Title: Metabolites in ileal contents of control male C57BL/6 mice (negative-mode LC-MS)

These are contents scraped from a 3-cm segment of ileum from male C57BL/6 control mice that received no alcohol. They were analysed by untargeted reverse-phase LC-MS/MS in negative ion mode, a setting suited to acidic metabolites.

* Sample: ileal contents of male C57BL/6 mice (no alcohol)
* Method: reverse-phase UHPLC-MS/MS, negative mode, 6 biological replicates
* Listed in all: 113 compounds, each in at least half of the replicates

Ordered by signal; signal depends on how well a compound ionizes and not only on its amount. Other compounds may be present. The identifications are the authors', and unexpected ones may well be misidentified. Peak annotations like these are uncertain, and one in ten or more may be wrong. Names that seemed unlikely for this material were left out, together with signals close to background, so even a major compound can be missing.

Xanthine; Arachidonic acid; Linoleic acid; Docosahexaenoic acid; Taurochenodeoxycholic acid; Malic acid; Uric acid; EPA; Citric acid; Pantothenic acid; LPE 18:2; Xanthosine; LPC 18:2; Succinic acid; LPE 18:0; Adrenic acid; Docosapentaenoic acid; Picolinic acid; Histidine; N-Acetylalanine.
LPE 18:1; Palmitic acid; LPC 18:1; Dihomo-gamma-linolenic acid; FA 22:5; Gluconic acid; Fumaric acid; Chenodeoxycholic acid; Methylmalonic acid; N-Acetylglutamic acid; FA 20:2; Mannose 6-phosphate; Guanosine; 3-Ureidopropionic acid; cis-Aconitic acid; Threonic acid; Fructose; Serine; Azelaic acid; Glucose.
13-HODE; 9,10-DiHOME; N-Acetylmethionine; Methylsuccinic acid; Uridine; Stearic acid; Asp-Glu; FA 20:1; Glyceric acid; Daidzein; Ribose; N-Acetylneuraminic acid; 2-Aminoadipic acid; Indoxyl sulfate; N-Acetylvaline; Cystine; 2'-Deoxyinosine; Mannose; Citrulline; GMP.
4-Pyridoxic acid; N-Acetylaspartic acid; 3-Hydroxy-3-methylglutaric acid; Taurolithocholic acid; Phosphoethanolamine; CMP; Orotic acid; Isobutyrylglycine; 2-Oxoglutaric acid; Galacturonic acid; Suberic acid; Deoxyuridine; Cinnamoylglycine; 2-Hydroxyglutaric acid; Glutaric acid; Phenylpyruvic acid; Raffinose; 3-Hydroxybutyric acid; Allantoin; Glycerol 3-phosphate.
Thymidine; Oxoadipic acid; UMP; Hippuric acid; Trehalose; Soyasaponin I; N-Acetyltyrosine; 2-Hydroxy-3-methylbutyric acid; Pimelic acid; Quinic acid; N-Acetylglucosamine; N-Glycolylneuraminic acid; beta-Muricholic acid; Equol; Asp-Phe; Lauric acid; Bilirubin; Kynurenine; Pentadecanoic acid; Caffeic acid.
Cholesterol sulfate; Xanthurenic acid; Carbamoylaspartic acid; Riboflavin; Leu-Pro; Pantetheine; Phe-Pro; MG 18:2; Formononetin; Anserine; N-Acetylphenylalanine; Ala-Trp; IMP.

Free polyunsaturated fatty acids feature strongly here: arachidonic, linoleic and docosahexaenoic acid, together with EPA, adrenic acid, docosapentaenoic acid and dihomo-gamma-linolenic acid. Xanthine ranks first, and the conjugated bile acid taurochenodeoxycholic acid is also near the top.